Title: Metabolites in mouse gut bacterial culture supernatant with and without 7,8-dihydroxyflavone (positive-mode LC-MS)

Bacteria from the mouse gut were cultured in vitro either in standard medium or with added 7,8-dihydroxyflavone, a natural flavone studied here as a candidate for lowering uric acid. The culture supernatants, freed of cells by centrifugation, were analysed by untargeted LC-MS in positive ion mode. In the host, xanthine oxidase converts hypoxanthine and xanthine into uric acid.

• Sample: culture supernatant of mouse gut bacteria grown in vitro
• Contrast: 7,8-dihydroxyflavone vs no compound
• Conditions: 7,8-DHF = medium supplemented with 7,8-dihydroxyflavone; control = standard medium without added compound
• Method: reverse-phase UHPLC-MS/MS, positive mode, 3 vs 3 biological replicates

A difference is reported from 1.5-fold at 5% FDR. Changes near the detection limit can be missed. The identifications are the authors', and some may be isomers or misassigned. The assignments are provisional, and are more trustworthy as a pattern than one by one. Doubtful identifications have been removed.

Of 43 compounds compared, 2 were higher and none lower in “7,8-DHF” than in “control”.

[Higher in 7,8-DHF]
• Hypoxanthine — 2.4×
• Riboflavin — 2×

Hypoxanthine, the purine base that xanthine oxidase acts on first, is higher in supernatants from flavone-treated cultures. Riboflavin, a vitamin that gut bacteria can both make and consume, also rises.